## Small metabolites and peptides in South American rattlesnake (Crotalus durissus terrificus) venom

Venom of the South American rattlesnake was analysed for its non-protein constituents. This rattlesnake is notable for its neurotoxic phospholipase complex, crotoxin. The reconstituted venom was deproteinated with a 10 kDa cutoff filter and the flow-through was profiled by hydrophilic-interaction LC-MS.

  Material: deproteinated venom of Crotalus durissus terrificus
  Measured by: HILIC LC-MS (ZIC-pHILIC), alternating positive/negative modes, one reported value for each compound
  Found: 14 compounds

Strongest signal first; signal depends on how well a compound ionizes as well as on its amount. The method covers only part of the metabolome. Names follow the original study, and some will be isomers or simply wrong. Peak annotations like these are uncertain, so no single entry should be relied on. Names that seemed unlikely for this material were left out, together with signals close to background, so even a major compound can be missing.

| rank | compound |
| --- | --- |
| 1 | Citric acid |
| 2 | Creatine |
| 3 | 4-Guanidinobutanoic acid |
| 4 | 2-Oxoarginine |
| 5 | Pro-Pro |
| 6 | Choline |
| 7 | N-Acetylneuraminic acid |
| 8 | Pyroglutamic acid |
| 9 | Proline |
| 10 | Cytidine |
| 11 | Imidazoleacetic acid |
| 12 | pGlu-Glu |
| 13 | Pyroglutamylglutamine |
| 14 | Pyroglutamylhistidine |

Citric acid heads the list, followed by creatine and the two arginine-derived guanidino acids. The dipeptide Pro-Pro and choline also rank high.